Soyasapogenol B

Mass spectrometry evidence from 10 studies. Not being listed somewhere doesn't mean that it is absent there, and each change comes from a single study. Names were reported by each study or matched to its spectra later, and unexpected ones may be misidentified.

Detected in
* feces (Mus musculus) | 4 studies
* feces (Homo sapiens) | 3 studies
* cecal contents (Mus musculus) | 2 studies
* gut contents (Mus musculus) | 1 study

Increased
* feces of people taking metformin; high vs low responders to metformin: 3.1-fold (n=23)